# CAR 18:1;OH

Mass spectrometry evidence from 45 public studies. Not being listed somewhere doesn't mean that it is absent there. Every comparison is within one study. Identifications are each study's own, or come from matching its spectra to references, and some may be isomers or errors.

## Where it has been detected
- blood plasma (Homo sapiens)  9 studies
- blood serum (Mus musculus)  6 studies
- blood serum (Homo sapiens)  3 studies
- liver (Mus musculus)  3 studies
- feces (Homo sapiens)  2 studies
- gastrocnemius muscle (Mus musculus)  2 studies
- brain (Mus musculus)  2 studies
- blood serum (Rattus norvegicus)  2 studies
- heart left ventricle (Homo sapiens)  1 study
- colostrum (Homo sapiens)  1 study
- colon (Homo sapiens)  1 study
- Ramos cells (Homo sapiens)  1 study
- dried blood spot (Homo sapiens)  1 study
- patient-derived xenograft tumor (Homo sapiens with Mus musculus)  1 study
- breast tumor (Homo sapiens)  1 study
- meconium (Homo sapiens)  1 study
- skeletal muscle (Homo sapiens)  1 study
- glioblastoma xenograft (Homo sapiens with Mus musculus)  1 study
- pancreas (Homo sapiens)  1 study
- Panc 10.05 cells (Homo sapiens)  1 study
- oral squamous cell carcinoma (Mus musculus)  1 study
- lung (Mus musculus)  1 study
- blood plasma (Mus musculus)  1 study
- stomach (Mus musculus)  1 study
- epididymal white adipose tissue (Mus musculus)  1 study
- skeletal muscle (Mus musculus)  1 study
- visceral white adipose tissue (Mus musculus)  1 study
- prostate (Mus musculus)  1 study
- placenta (Mus musculus)  1 study
- fetal serum (Mus musculus)  1 study
- brown adipose tissue (Mus musculus)  1 study
- quadriceps muscle (Mus musculus)  1 study
- striatum (Mus musculus)  1 study
- heart left ventricle (Mus musculus)  1 study
- blood plasma (Rattus norvegicus)  1 study
- liver (Rattus norvegicus)  1 study
- heart (Sus scrofa)  1 study

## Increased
- day 21 vs day 10 of experimental autoimmune myocarditis, vehicle-treated [blood plasma of male BALB/c mice with experimental autoimmune myocarditis]: 2-fold (n=6)
- calorie restriction (fasted overnight) vs ad libitum feeding (not fasted) [blood serum of 87-week-old female C57BL/6J mice]: 2.8-fold (n=8)
- calorie restriction in two meals (fasted overnight) vs ad libitum feeding (not fasted) [blood serum of 87-week-old female C57BL/6J mice]: 2.5-fold (n=8)
- 8 h time-restricted feeding (fasted overnight) vs ad libitum feeding (not fasted) [blood serum of 87-week-old female C57BL/6J mice]: 1.6-fold (n=7)
- stroke ipsilateral vs sham, 4 weeks [brain tissue (cortex, hippocampus and thalamus) of male C57BL/6J mice]: 1.6-fold (n=6)
- high-fat high-sucrose diet vs chow, both with NaCl water, 12 months old [liver left lateral lobe of male C57BL/6J mice]: 7.2-fold (n=8)
- IACS-010759 vs untreated, IACS-responsive PDX [xenografts in Swiss nude mice of an IACS-010759-responsive patient-derived ER+ breast cancer bone metastasis model]: 4.4-fold (n=5)
- acute wound edge day 7 vs day 1 [skin biopsies from the lower leg of older human adults]: 4.2-fold (n=13)

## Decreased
- Hi-MYC vs wild type, both on high-fat diet [dorsolateral prostate lobes of 24-week-old FVB mice]: 1.5-fold (n=6)
- high-fat diet vs standard diet, NQO1 transgenic [visceral white adipose tissue of adult male C57BL/6J mice]: 1.9-fold (n=5)